Lipids detected in whole adult female Drosophila melanogaster by negative-mode reversed-phase LC-MS/MS

Lipids were extracted with methyl tert-butyl ether from whole 10-day-old female fruit flies and analysed by reversed-phase LC-MS/MS in negative ion mode. The flies had been kept on a standard sugar-yeast diet or on a high-sugar version with eight times the sucrose, each with or without trametinib, a MEK inhibitor that blocks Ras/MAPK signalling. The list pools all four conditions and gives names only, without amounts.

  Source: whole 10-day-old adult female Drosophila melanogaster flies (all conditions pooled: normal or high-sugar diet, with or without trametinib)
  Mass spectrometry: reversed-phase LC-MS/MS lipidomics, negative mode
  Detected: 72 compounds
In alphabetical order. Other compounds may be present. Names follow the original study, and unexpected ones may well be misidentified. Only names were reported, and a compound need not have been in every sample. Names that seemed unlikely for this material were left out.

Cer 14:1;O2/20:0; Cer 14:1;O2/22:0; LPC 14:0; LPC 16:0; LPC 16:1; LPC 18:0; LPC 18:1; LPC 18:2; LPE 14:0.
LPE 16:0; LPE 16:1; LPE 18:0; LPE 18:1; LPE 18:2; LPE 18:3; LPI 16:1; LPI 18:1; LPI 18:2.
PC 14:0_16:0; PC 14:0_16:1; PC 14:1_16:1; PC 16:0_16:0; PC 16:0_16:1; PC 16:0_18:0; PC 16:0_18:1; PC 16:1_16:1; PC 16:1_18:1.
PC 16:1_18:2; PC 16:1_18:3; PC 18:0_18:1; PC 18:1_18:1; PC 18:1_18:2; PC 18:2_18:2; PC 18:2_18:3; PE 14:0_14:0; PE 14:0_16:1.
PE 14:1_16:1; PE 16:0_16:1; PE 16:0_18:1; PE 16:1_16:1; PE 16:1_18:1; PE 16:1_18:2; PE 16:1_18:3; PE 18:0_18:1; PE 18:1_18:1.
PE 18:1_18:2; PE 18:2_18:2; PE 18:2_18:3; PE 18:3_18:3; PG 16:0_16:1; PG 16:0_18:1; PG 16:1_16:1; PG 16:1_18:1; PG 16:1_18:2.
PG 18:0_18:1; PG 18:1_18:1; PG 18:1_18:2; PG 18:2_18:2; PI 16:0_16:1; PI 16:0_18:1; PI 16:1_16:1; PI 16:1_18:1; PI 16:1_18:2.
PI 18:0_18:1; PI 18:1_18:1; PI 18:1_18:2; PI 18:1_18:3; PS 16:0_16:1; PS 16:0_18:1; PS 16:1_18:1; PS 18:1_18:1; PS 18:1_18:2.

The phospholipids carry mainly 16- and 18-carbon chains, with palmitoleate (16:1) appearing throughout. The abundant 16:1 fits the largely monounsaturated fatty acids that flies make themselves. The two ceramides are built on a 14-carbon sphingoid base, the short backbone typical of insects, and not the 18-carbon base of mammals.